## Mesaconic acid

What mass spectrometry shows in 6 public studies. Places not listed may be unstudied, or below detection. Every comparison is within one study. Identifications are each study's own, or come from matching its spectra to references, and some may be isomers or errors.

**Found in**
- urine (Homo sapiens); 2 studies
- head (Drosophila melanogaster); 1 study
- cultured cells (Escherichia coli); 1 study
- colostrum (Homo sapiens); 1 study
- glioblastoma xenograft (Homo sapiens with Mus musculus); 1 study
- striatum (Mus musculus); 1 study
- cultured cells (Staphylococcus aureus); 1 study